# Salicylic acid beta-D-glucoside

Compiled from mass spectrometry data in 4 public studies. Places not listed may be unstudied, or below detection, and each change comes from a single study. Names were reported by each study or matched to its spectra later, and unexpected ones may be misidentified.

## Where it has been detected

  pistil (Clematis): 1 study
  needle (Cryptomeria fortunei): 1 study
  root (Fragaria x ananassa): 1 study
  flower bud (Malus domestica): 1 study